Metabolites in cell-free keratinocyte medium incubated with live Lactobacillus crispatus

Lactobacillus crispatus dominates many healthy vaginal microbiomes and acidifies its surroundings by fermenting sugars to lactic acid. Here serum-free keratinocyte medium without epithelial cells was incubated with live L. crispatus for 24 hours. This shows the bacterium's own contribution to the medium.

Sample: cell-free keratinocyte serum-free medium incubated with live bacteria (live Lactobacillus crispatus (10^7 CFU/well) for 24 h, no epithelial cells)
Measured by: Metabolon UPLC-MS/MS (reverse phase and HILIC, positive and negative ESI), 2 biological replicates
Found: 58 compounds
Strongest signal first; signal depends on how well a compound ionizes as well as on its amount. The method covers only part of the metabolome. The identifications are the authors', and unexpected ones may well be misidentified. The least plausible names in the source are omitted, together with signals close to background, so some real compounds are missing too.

Lactic acid
Succinic acid
Cytosine
N-Acetylcysteine
Phenyllactic acid
Citrulline
4-Guanidinobutanoic acid
Ribulose or Xylulose
N-Acetylaspartic acid
Fumaric acid
N-Formylmethionine
Ribose
ADMA or SDMA
Mevalonolactone
Mannitol or Sorbitol
4-Hydroxyphenyllactic acid
MG 16:0 | detected in 1 of 2
Imidazoleacetic acid
N1-Acetylspermidine
Mevalonic acid
Orotic acid
2-Hydroxyisocaproic acid
Dihydroxyacetone phosphate
Pipecolic acid | detected in 1 of 2
3-Aminoisobutyric acid | detected in 1 of 2
Pyridoxamine
Glycerophosphoglycerol
Indolelactic acid
1-Methyladenine
Imidazolelactic acid
Phosphoenolpyruvic acid
Butyric acid or Isobutyric acid | detected in 1 of 2
CAR 4:0;OH
Glycerol 3-phosphate
Azelaic acid | detected in 1 of 2
Glutaric acid | detected in 1 of 2
N-Acetylproline | detected in 1 of 2
N-Lactoylhistidine
Thymine
4-Hydroxyphenylpyruvic acid
Guanine
MG 18:1 | detected in 1 of 2
Phe-Gly
Pantoic acid
N-Lactoyl-phenylalanine
3-Phosphoglyceric acid
4-Acetamidobutanoic acid | detected in 1 of 2
Inosine
Trimethylamine N-oxide | detected in 1 of 2
N-Lactoylleucine
Nicotinamide riboside | detected in 1 of 2
Phenylpyruvic acid | detected in 1 of 2
Cysteic acid | detected in 1 of 2
Cysteinesulfinic acid | detected in 1 of 2
Ribose 1-phosphate | detected in 1 of 2
Oxindole-3-acetic acid | detected in 1 of 2
N-Lactoylvaline | detected in 1 of 2
gamma-Glu-Met | detected in 1 of 2

Lactic acid and succinic acid top the list, consistent with lactobacillary fermentation. Aromatic lactic acids such as phenyllactic, 4-hydroxyphenyllactic and indolelactic acid are also present.